== 3-Methylglutarylcarnitine ==

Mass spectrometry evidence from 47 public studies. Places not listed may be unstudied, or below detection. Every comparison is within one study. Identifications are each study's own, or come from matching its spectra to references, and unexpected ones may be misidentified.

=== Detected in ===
- blood plasma (Homo sapiens); 13 studies
- blood serum (Homo sapiens); 8 studies
- liver (Mus musculus); 7 studies
- urine (Homo sapiens); 4 studies
- feces (Homo sapiens); 2 studies
- blood serum (Mus musculus); 2 studies
- brain (Mus musculus); 2 studies
- blood serum (Rattus norvegicus); 2 studies
- liver (Bos grunniens); 1 study
- liver (Homo sapiens); 1 study
- colostrum (Homo sapiens); 1 study
- tear fluid (Homo sapiens); 1 study
- seminal plasma (Homo sapiens); 1 study
- meconium (Homo sapiens); 1 study
- blood plasma (Mus musculus); 1 study
- colon (Mus musculus); 1 study
- gastrocnemius muscle (Mus musculus); 1 study
- blood serum (Ovis aries); 1 study
- liver (Rattus norvegicus); 1 study
- colon (Rattus norvegicus); 1 study
- blood serum (Sus scrofa); 1 study

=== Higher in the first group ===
- transplant recipients without GVHD (day 90) vs healthy sibling donors — human EDTA blood plasma from adults in HLA-identical sibling stem cell transplant pairs — 2x (n=30)
- transplant recipients at acute GVHD onset vs healthy sibling donors — human EDTA blood plasma from adults in HLA-identical sibling stem cell transplant pairs — 2.2x (n=26)

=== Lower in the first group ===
- low-dose etomidate vs control — right hepatic lobe of mice — 2.4x (n=5)
- high-dose etomidate vs control — right hepatic lobe of mice — 2.1x (n=5)
- lethal-dose etomidate vs control — right hepatic lobe of mice — 16x (n=5)
- postnatal day 56 vs postnatal day 21, vehicle-treated — liver of C57BL/6 mice — 5.1x (n=6)